Title: Plasma lipids in early-stage trauma-associated osteonecrosis of the femoral head versus healthy controls (negative ion mode)

Trauma-associated osteonecrosis of the femoral head arises after injuries such as femoral neck fracture or hip dislocation that cut the blood supply to the top of the femur. Stages I/II are before the femoral head collapses. Fasting EDTA plasma from patients and from healthy people seen at routine hospital check-ups was profiled by C30 reverse-phase LC-MS in negative ion mode.

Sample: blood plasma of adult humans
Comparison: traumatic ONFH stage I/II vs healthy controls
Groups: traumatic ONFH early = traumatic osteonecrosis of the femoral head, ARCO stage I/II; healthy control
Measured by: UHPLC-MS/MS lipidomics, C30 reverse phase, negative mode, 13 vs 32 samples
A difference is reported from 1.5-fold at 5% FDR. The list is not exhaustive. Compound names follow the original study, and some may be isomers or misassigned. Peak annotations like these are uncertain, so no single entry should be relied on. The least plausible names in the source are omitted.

Of 80 compounds compared, 1 was higher and none lower in “traumatic ONFH early” than in “healthy control”.

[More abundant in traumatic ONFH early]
PE 18:0_22:5 — 2.8×, q=0.003

PE 18:0_22:5, a phosphatidylethanolamine carrying docosapentaenoic acid, rises. Patients differ from check-up controls in recent injury and hospital care as well as in the osteonecrosis.